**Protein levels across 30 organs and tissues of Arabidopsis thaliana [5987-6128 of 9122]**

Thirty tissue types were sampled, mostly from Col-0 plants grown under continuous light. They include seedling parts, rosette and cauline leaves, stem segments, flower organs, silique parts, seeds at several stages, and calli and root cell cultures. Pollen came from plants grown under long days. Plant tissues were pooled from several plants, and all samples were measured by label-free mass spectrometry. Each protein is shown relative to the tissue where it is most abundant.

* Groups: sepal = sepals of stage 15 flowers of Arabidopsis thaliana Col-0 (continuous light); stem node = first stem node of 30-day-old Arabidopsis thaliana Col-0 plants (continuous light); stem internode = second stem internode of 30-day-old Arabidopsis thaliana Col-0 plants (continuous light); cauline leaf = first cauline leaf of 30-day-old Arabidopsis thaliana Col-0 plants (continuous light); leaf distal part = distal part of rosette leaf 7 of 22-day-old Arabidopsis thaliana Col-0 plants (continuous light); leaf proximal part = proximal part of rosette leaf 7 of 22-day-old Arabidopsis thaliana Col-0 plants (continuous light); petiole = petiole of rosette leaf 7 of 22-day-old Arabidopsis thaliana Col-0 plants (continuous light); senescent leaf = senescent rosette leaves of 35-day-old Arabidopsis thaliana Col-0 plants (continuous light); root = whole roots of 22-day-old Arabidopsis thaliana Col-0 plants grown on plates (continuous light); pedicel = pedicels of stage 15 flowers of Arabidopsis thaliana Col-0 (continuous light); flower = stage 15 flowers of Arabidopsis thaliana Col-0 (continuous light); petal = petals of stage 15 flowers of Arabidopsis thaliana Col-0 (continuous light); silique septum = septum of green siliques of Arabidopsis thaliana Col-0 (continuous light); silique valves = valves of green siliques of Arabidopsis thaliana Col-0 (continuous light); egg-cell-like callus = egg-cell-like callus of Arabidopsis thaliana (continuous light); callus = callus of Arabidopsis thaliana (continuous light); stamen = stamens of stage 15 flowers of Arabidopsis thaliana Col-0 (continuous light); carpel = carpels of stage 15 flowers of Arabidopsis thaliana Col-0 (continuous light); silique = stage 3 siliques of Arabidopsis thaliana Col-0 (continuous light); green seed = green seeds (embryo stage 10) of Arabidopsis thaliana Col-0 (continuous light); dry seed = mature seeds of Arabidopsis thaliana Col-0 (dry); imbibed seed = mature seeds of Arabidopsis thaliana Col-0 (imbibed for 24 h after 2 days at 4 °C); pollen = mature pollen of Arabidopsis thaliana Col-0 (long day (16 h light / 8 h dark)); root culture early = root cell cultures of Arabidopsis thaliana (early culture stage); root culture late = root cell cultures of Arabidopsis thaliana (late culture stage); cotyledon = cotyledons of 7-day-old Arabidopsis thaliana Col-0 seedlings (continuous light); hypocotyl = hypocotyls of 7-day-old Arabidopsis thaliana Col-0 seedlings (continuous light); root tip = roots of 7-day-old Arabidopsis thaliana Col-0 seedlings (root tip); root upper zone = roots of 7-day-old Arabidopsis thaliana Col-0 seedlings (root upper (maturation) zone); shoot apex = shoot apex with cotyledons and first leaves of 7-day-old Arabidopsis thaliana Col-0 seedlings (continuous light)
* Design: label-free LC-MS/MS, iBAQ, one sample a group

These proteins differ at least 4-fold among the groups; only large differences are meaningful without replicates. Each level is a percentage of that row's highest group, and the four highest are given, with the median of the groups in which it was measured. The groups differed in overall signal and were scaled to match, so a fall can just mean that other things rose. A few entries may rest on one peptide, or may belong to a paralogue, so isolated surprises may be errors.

* MFL1 (Protein MITOFERRINLIKE 1, chloroplastic); cotyledon (100), leaf proximal part (76), leaf distal part (76), cauline leaf (68), median of 30 (26)
* NUDT26 (Nudix hydrolase 26, chloroplastic); leaf proximal part (100), pollen (95), dry seed (81), leaf distal part (70), median of 30 (32)
* At5g01610 (Uncharacterized protein At5g01610); pollen (100), stamen (72), leaf proximal part (29), root tip (29), median of 29 (11)
* At5g58770 (Dehydrodolichyl diphosphate synthase 2); cauline leaf (100), silique valves (91), cotyledon (77), sepal (71), median of 29 (4)
* RPA2B (Replication protein A 32 kDa subunit B); root culture early (100), egg-cell-like callus (68), root culture late (61), callus (47), median of 30 (20)
* At3g24670 (Probable pectate lyase 10); root tip (100), root upper zone (55), root (44), petal (34), median of 27 (2)
* MSRA3 (Peptide methionine sulfoxide reductase A3); dry seed (100), pollen (90), root upper zone (70), silique valves (52), median of 30 (31)
* At2g33585 (Subtilisin-like protease); pollen (100), callus (51), imbibed seed (45), dry seed (43), median of 30 (17)
* At5g67130 (PI-PLC X domain-containing protein At5g67130); silique septum (100), egg-cell-like callus (79), imbibed seed (59), silique valves (56), median of 30 (34)
* RPA3A (Replication protein A 14 kDa subunit A); egg-cell-like callus (100), root culture early (76), silique (49), root culture late (49), median of 29 (16)
* ATEXO70D2; silique valves (100), stem node (76), stem internode (74), cauline leaf (59), median of 30 (44)
* WDR26 (WD repeat-containing protein 26 homolog); dry seed (100), egg-cell-like callus (76), pollen (43), root culture early (38), median of 30 (19)
* PSA2 (Protein PHOTOSYSTEM I ASSEMBLY 2, chloroplastic); pedicel (100), silique valves (99), silique septum (96), leaf proximal part (83), median of 24 (23)
* At5g42290 (Uncharacterized protein); dry seed (100), imbibed seed (10), callus (6), hypocotyl (1), median of 5 (6)
* RPL3B (Large ribosomal subunit protein uL3m); root culture early (100), root tip (87), root upper zone (73), callus (61), median of 29 (25)
* CLPF (Clp protease adapter protein ClpF, chloroplastic); cotyledon (100), leaf proximal part (81), cauline leaf (74), shoot apex (68), median of 30 (21)
* CDC48E (Cell division control protein 48 homolog E); imbibed seed (100), pollen (80), dry seed (66), root culture late (61), median of 30 (17)
* AT5G46840; root culture early (100), root upper zone (31), root culture late (31), callus (26), median of 30 (6)
* At1g63010 (SPX domain-containing membrane protein At1g63010); stamen (100), silique valves (96), petal (68), sepal (64), median of 30 (27)
* CK1 (Probable choline kinase 1); stamen (100), sepal (93), imbibed seed (92), silique septum (85), median of 30 (25)
* MGP4 (UDP-D-xylose:L-fucose alpha-1,3-D-xylosyltransferase MGP4); pollen (100), stamen (24), hypocotyl (15), flower (14), median of 30 (8)
* gpmA1 (2,3-bisphosphoglycerate-dependent phosphoglycerate mutase 1); egg-cell-like callus (100), green seed (51), callus (23), root culture late (21), median of 30 (4)
* NCBP (Eukaryotic translation initiation factor NCBP); pollen (100), root culture early (83), dry seed (78), root culture late (78), median of 30 (37)
* At1g36280 (Adenylosuccinate lyase); root culture late (100), dry seed (83), egg-cell-like callus (66), cauline leaf (41), median of 30 (16)
* LCV3 (Protein LIKE COV 3); pollen (100), stamen (13), leaf distal part (10), cauline leaf (4), median of 10 (2)
* At3g03341 ((thale cress) hypothetical protein); imbibed seed (100), dry seed (<1), hypocotyl (<1)
* At2g35736 (Uncharacterized protein); root culture early (100), callus (87), root culture late (52), egg-cell-like callus (42), median of 28 (9)
* GRP3 (Glycine-rich protein 3); petiole (100), leaf proximal part (94), leaf distal part (85), hypocotyl (72), median of 24 (10)
* At1g44960 (SNARE associated Golgi protein family); pollen (100), stamen (40), imbibed seed (40), root culture early (28), median of 30 (9)
* PUMPKIN (Uridylate kinase PUMPKIN, chloroplastic); shoot apex (100), silique (56), cotyledon (52), leaf distal part (47), median of 29 (4)
* AT3G61980; silique valves (100), sepal (48), petal (47), imbibed seed (44), median of 28 (22)
* B'KAPPA (Serine/threonine protein phosphatase 2A 57 kDa regulatory subunit B' kappa isoform); shoot apex (100), petiole (99), leaf proximal part (95), leaf distal part (58), median of 29 (3)
* RFC3 (Replication factor C subunit 3); egg-cell-like callus (100), root culture late (58), sepal (51), callus (41), median of 30 (14)
* At5g37990 (Probable S-adenosylmethionine-dependent methyltransferase At5g37990); root (100), root upper zone (71), hypocotyl (12), root tip (9), median of 21 (<1)
* At1g53880 (Translation initiation factor eIF2B subunit alpha); root culture early (100), root culture late (26), root upper zone (19), pollen (17), median of 30 (11)
* AEE4 (Probable acyl-activating enzyme 4); green seed (100), imbibed seed (46), dry seed (28), stamen (10), median of 23 (1)
* ADT6 (Arogenate dehydratase/prephenate dehydratase 6, chloroplastic); green seed (100), stem node (99), root upper zone (97), stem internode (87), median of 30 (45)
* At3g15750 (Essential protein Yae1, N-terminal); silique valves (100), petal (31), stamen (14), callus (8), median of 11 (1)
* At4g01040 (Chitinase domain-containing protein 1); pollen (100), green seed (88), imbibed seed (79), dry seed (73), median of 30 (22)
* VAMP714 (Vesicle-associated membrane protein 714); stem node (100), senescent leaf (97), pollen (82), silique valves (80), median of 30 (55)
* CPK29 (Calcium-dependent protein kinase 29); stem node (100), stem internode (84), callus (69), silique septum (56), median of 30 (16)
* At1g21630 (Calcium-binding EF hand family protein); pollen (100), root (78), stem internode (70), stem node (67), median of 30 (40)
* SEC23D (Protein transport protein SEC23 D); imbibed seed (100), green seed (99), pollen (85), dry seed (66), median of 30 (38)
* At2g03640 (At2g03640); root culture early (100), root upper zone (83), root tip (73), pollen (61), median of 30 (32)
* At2g44760 (Dihydroorotate dehydrogenase (DUF3598)); cauline leaf (100), green seed (79), cotyledon (78), shoot apex (75), median of 30 (25)
* At5g42320 (Zn-dependent exopeptidases superfamily protein); pollen (100), green seed (75), stamen (22), petal (13), median of 30 (4)
* AGO3 (Protein argonaute 3); callus (100), carpel (17), egg-cell-like callus (12), green seed (12), median of 29 (3)
* XRN3 (5'-3' exoribonuclease 3); root culture early (100), root culture late (69), callus (61), root upper zone (57), median of 30 (28)
* At3g52470 ((thale cress) hypothetical protein); stem node (100), silique septum (92), root tip (78), root (77), median of 29 (38)
* At5g01210 (AT5g01210/F7J8_190); stamen (100), callus (78), petal (73), root tip (55), median of 30 (20)
* NAT5 (Nucleobase-ascorbate transporter 5); imbibed seed (100), dry seed (69), silique septum (32), silique valves (31), median of 28 (5)
* ORTH1 (E3 ubiquitin-protein ligase ORTHRUS 1); root culture early (100), egg-cell-like callus (76), root culture late (28), carpel (9), median of 28 (<1)
* PLC6 (Phosphoinositide phospholipase C 6); pollen (100), stamen (13), flower (2), petal (2), median of 14 (<1)
* PFD1 (Prefoldin subunit 1); dry seed (100), root tip (79), pedicel (73), carpel (63), median of 30 (41)
* At1g01725 (Uncharacterized protein); imbibed seed (100), dry seed (87), silique septum (45), sepal (43), median of 29 (7)
* At5g14050 (U3 small nucleolar RNA-associated protein 18 homolog); root culture early (100), root culture late (45), root tip (38), egg-cell-like callus (35), median of 29 (6)
* PFD5 (Prefoldin subunit 5); leaf distal part (100), egg-cell-like callus (82), senescent leaf (80), dry seed (76), median of 30 (35)
* GPC1 (Glycerophosphocholine acyltransferase 1); pollen (100), dry seed (49), imbibed seed (41), sepal (33), median of 30 (10)
* NPF1.2 (Protein NRT1/ PTR FAMILY 1.2); pedicel (100), petal (76), petiole (76), stamen (58), median of 25 (8)
* At2g32500 (At2g32500); cotyledon (100), leaf distal part (89), cauline leaf (76), silique valves (54), median of 29 (9)
* RH25 (DEAD-box ATP-dependent RNA helicase 25); root culture early (100), root culture late (25), root tip (23), egg-cell-like callus (11), median of 29 (1)
* UGT71C1 (Flavonol 3-O-glucosyltransferase UGT71C1); root tip (100), root upper zone (66), root (39), root culture late (9), median of 27 (1)
* AT5G57790; dry seed (100), imbibed seed (67), green seed (2), silique septum (<1)
* At5g11330 (FAD-binding domain-containing protein); silique valves (100), cauline leaf (93), leaf proximal part (89), cotyledon (75), median of 30 (33)
* CLPS3 (Protein CLP1 homolog); root culture early (100), dry seed (82), leaf proximal part (81), callus (56), median of 30 (33)
* RDL3 (Probable cysteine protease RDL3); stamen (100), carpel (34), root tip (33), petal (28), median of 25 (2)
* At4g28450 (DDB1- and CUL4-associated factor 13); root culture early (100), root culture late (53), root upper zone (52), root tip (49), median of 30 (10)
* At1g28150 (UPF0426 protein At1g28150, chloroplastic); imbibed seed (100), silique valves (63), sepal (45), stem node (40), median of 29 (15)
* BAHD1 (BAHD acyltransferase At5g47980); root upper zone (100), root tip (68), root (61), cauline leaf (36), median of 27 (2)
* APK4 (Adenylyl-sulfate kinase 4, chloroplastic); pollen (100), silique valves (24), stamen (17), silique septum (14), median of 26 (3)
* AT3G51610; pollen (100), imbibed seed (84), green seed (70), silique valves (62), median of 30 (28)
* At5g52580 (TBC1 domain family member 15); imbibed seed (100), pollen (97), dry seed (94), egg-cell-like callus (67), median of 30 (22)
* PYG7 (Tetratricopeptide repeat domain-containing protein PYG7, chloroplastic); leaf distal part (100), leaf proximal part (67), pedicel (37), cauline leaf (34), median of 27 (8)
* MYB21 (Transcription factor MYB21); petal (100), stamen (80), flower (24), carpel (22), median of 13 (10)
* VPS60-1 (Vacuolar protein sorting-associated protein 60.1); pollen (100), carpel (54), dry seed (53), green seed (38), median of 30 (12)
* DELTA-ADR (AP-3 complex subunit delta); cotyledon (100), leaf proximal part (75), stem internode (38), pollen (24), median of 30 (14)
* At4g08350 (Putative transcription elongation factor SPT5 homolog 1); egg-cell-like callus (100), callus (93), root culture early (60), carpel (60), median of 30 (38)
* CSN2 (COP9 signalosome complex subunit 2); root culture late (100), pollen (85), egg-cell-like callus (68), root culture early (59), median of 30 (34)
* At5g65650 (Uncharacterized protein); pollen (100), stamen (26), petiole (12), root tip (9), median of 27 (5)
* At5g59210 (Myosin heavy chain-like protein); pollen (100), dry seed (35), silique (20), imbibed seed (17), median of 30 (10)
* At5g45510 (Probable disease resistance protein At5g45510); root tip (100), root upper zone (95), callus (72), root (68), median of 30 (8)
* TET6 (Tetraspanin-6); root upper zone (100), shoot apex (86), silique (58), stem internode (55), median of 28 (25)
* PER40 (Peroxidase 40); stamen (100), sepal (27), flower (11), petal (3), median of 10 (2)
* At4g32630 (ArfGap/RecO-like zinc finger domain-containing protein); pollen (100), stamen (5), senescent leaf (2), flower (2), median of 8 (1)
* VPS35A (Vacuolar protein sorting-associated protein 35A); imbibed seed (100), dry seed (70), stem node (68), silique septum (52), median of 30 (29)
* SR45 (Serine/arginine-rich splicing factor SR45); callus (100), root culture early (85), egg-cell-like callus (84), root culture late (80), median of 30 (39)
* CPSF73-I (Cleavage and polyadenylation specificity factor subunit 3-I); root culture early (100), root culture late (99), egg-cell-like callus (95), callus (89), median of 30 (56)
* TPR4 (Topless-related protein 4); silique septum (100), pollen (70), silique valves (68), imbibed seed (58), median of 30 (34)
* At3g12880 (Pectinesterase inhibitor domain-containing protein); green seed (100), dry seed (39), imbibed seed (18), petal (<1), median of 11 (<1)
* UKL4 (Uridine kinase-like protein 4); pollen (100), stem internode (54), root culture early (47), hypocotyl (46), median of 30 (19)
* ALKBH1C (DNA N(6)-methyladenine demethylase ALKBH1C); silique (100), egg-cell-like callus (80), root culture early (49), pollen (22), median of 30 (7)
* At5g42770 ((thale cress) hypothetical protein); cotyledon (100), leaf proximal part (96), root culture early (84), shoot apex (83), median of 30 (44)
* PSE1 (Protein LEAD-SENSITIVE 1); pollen (100), root tip (25), stamen (1), root culture early (<1), median of 19 (<1)
* At3g58180 (Deoxyhypusine hydroxylase); root culture early (100), root culture late (69), egg-cell-like callus (52), callus (37), median of 30 (15)
* At3g20170 (ARM repeat superfamily protein); imbibed seed (100), stamen (89), sepal (87), flower (55), median of 30 (2)
* OXA1 (Mitochondrial inner membrane protein OXA1); root culture early (100), root tip (58), root culture late (44), egg-cell-like callus (38), median of 30 (12)
* At5g50150 (AT5G50150 protein); egg-cell-like callus (100), silique valves (62), silique septum (51), root (26), median of 29 (16)
* MIND1 (Septum site-determining protein minD homolog, chloroplastic); leaf distal part (100), cotyledon (90), cauline leaf (88), leaf proximal part (86), median of 30 (29)
* RAD23B (Ubiquitin receptor RAD23b); root tip (100), root culture early (97), pollen (93), root upper zone (90), median of 30 (39)
* SMC1 (Structural maintenance of chromosomes protein 1); root culture late (100), callus (78), root culture early (67), dry seed (56), median of 30 (26)
* At5g51840 (RAB6-interacting golgin); pollen (100), green seed (19), stem internode (15), pedicel (15), median of 30 (8)
* At5g38760 (Stress-induced protein KIN2-like); dry seed (100), pollen (14)
* At3g51130 (PHAF1 protein At3g51130); pollen (100), stamen (96), silique valves (80), petal (77), median of 30 (33)
* At5g26110 (non-specific serine/threonine protein kinase); root culture late (100), root culture early (61), callus (48), root tip (41), median of 30 (14)
* AUX1 (Auxin transporter protein 1); petal (100), stem internode (65), pedicel (54), sepal (52), median of 29 (22)
* AERO2 (Endoplasmic reticulum oxidoreductin-2); pollen (100), callus (39), root culture early (36), stamen (35), median of 30 (19)
* AT1G36390; pedicel (100), cauline leaf (55), cotyledon (54), leaf proximal part (52), median of 30 (21)
* ABCG34 (ABC transporter G family member 34); root tip (100), root upper zone (80), root (68), silique septum (27), median of 30 (9)
* At4g08320 (TPR8); pollen (100), egg-cell-like callus (65), root tip (36), root upper zone (35), median of 30 (26)
* At5g19300 (At5g19300); root culture early (100), root culture late (61), root upper zone (33), callus (30), median of 30 (5)
* MIP3 (Sec1 family domain-containing protein MIP3); pollen (100), stamen (31), green seed (30), root culture early (26), median of 30 (17)
* At1g14710 ((thale cress) hypothetical protein); root culture early (100), egg-cell-like callus (55), shoot apex (52), root tip (52), median of 30 (23)
* VQ22 (VQ motif-containing protein 22); silique septum (100), root culture late (89), senescent leaf (75), callus (71), median of 26 (12)
* At5g49215 (Pectin lyase-like superfamily protein); silique valves (100), cauline leaf (73), leaf distal part (55), senescent leaf (55), median of 30 (14)
* ZFN2 (Zinc finger CCCH domain-containing protein 26); pollen (100), stamen (29), root culture late (27), root culture early (25), median of 29 (10)
* NSI (GCN5-related N-acetyltransferase 2, chloroplastic); leaf proximal part (100), cauline leaf (92), cotyledon (91), shoot apex (68), median of 27 (16)
* CHX28 (Cation/H(+) antiporter 28); pollen (100), stamen (16), cotyledon (2), flower (<1), median of 21 (<1)
* RABC2A (Ras-related protein RABC2a); stem node (100), stem internode (77), cauline leaf (43), petiole (40), median of 30 (18)
* YBEY (Endoribonuclease YBEY, chloroplastic); cotyledon (100), shoot apex (98), cauline leaf (87), petiole (68), median of 30 (30)
* At1g71470 ((thale cress) hypothetical protein); egg-cell-like callus (100), leaf distal part (<1), carpel (<1), flower (<1), median of 7 (<1)
* AO (L-aspartate oxidase, chloroplastic); root culture early (100), cotyledon (7), root culture late (6), stamen (5), median of 29 (1)
* UBC3 (Ubiquitin-conjugating enzyme E2 3); root (100), imbibed seed (97), silique valves (84), hypocotyl (79), median of 29 (54)
* CSLD5 (Cellulose synthase-like protein D5); silique septum (100), hypocotyl (31), sepal (25), leaf distal part (21), median of 30 (2)
* At1g28140 (F3H9.20 protein); cotyledon (100), cauline leaf (95), shoot apex (75), leaf proximal part (60), median of 30 (12)
* SEC3A (Exocyst complex component SEC3A); pollen (100), imbibed seed (81), dry seed (53), stem internode (43), median of 30 (26)
* At3g07810 (Putative RNA-binding protein); pollen (100), root tip (44), stamen (42), root upper zone (35), median of 30 (23)
* At1g21480 (Exostosin family protein); pollen (100), stamen (48), petal (47), sepal (34), median of 30 (15)
* ENODL11 (Early nodulin-like protein 11); silique (100), carpel (59), silique septum (31), flower (20), median of 18 (1)
* At5g22860 (AT5G22860 protein); sepal (100), silique valves (55), senescent leaf (40), stamen (38), median of 28 (3)
* At1g47820 ((thale cress) hypothetical protein); pollen (100), silique (48), carpel (43), shoot apex (35), median of 29 (18)
* CRRSP17 (Putative cysteine-rich repeat secretory protein 17); pollen (100), stamen (12), stem internode (7), sepal (6), median of 16 (2)
* At2g18720 (protein-synthesizing GTPase); root culture early (100), root culture late (14), egg-cell-like callus (10), cotyledon (10), median of 22 (<1)
* At3g50790 (Putative LEA protein); cotyledon (100), leaf distal part (88), leaf proximal part (70), cauline leaf (61), median of 30 (13)
* AHL11 (AT-hook motif nuclear-localized protein 11); carpel (100), dry seed (76), green seed (71), imbibed seed (59), median of 26 (17)
* ENDO5 (Endonuclease 5); root upper zone (100), root tip (31), root (24), pollen (20), median of 30 (9)
* SCY2 (Preprotein translocase subunit SCY2, chloroplastic); stem internode (100), stem node (50), pedicel (44), silique (41), median of 30 (4)
* CLPS5 (Protein CLP1 homolog 5); egg-cell-like callus (100), root culture early (4), carpel (1), root culture late (<1), median of 17 (<1)
* CEP3 (KDEL-tailed cysteine endopeptidase CEP3); hypocotyl (100), cotyledon (68), shoot apex (43), petiole (33), median of 28 (3)
* AT4G27010; imbibed seed (100), senescent leaf (14), root culture early (13), callus (9), median of 30 (1)
* CSLD1 (Cellulose synthase-like protein D1); pollen (100), stamen (19), flower (4), petal (2), median of 17 (<1)
* HY2 (Phytochromobilin:ferredoxin oxidoreductase, chloroplastic); silique valves (100), silique septum (49), cauline leaf (47), sepal (42), median of 30 (18)
* PPCS1 (Phosphopantothenate--cysteine ligase 1); root (100), shoot apex (66), senescent leaf (66), callus (66), median of 30 (37)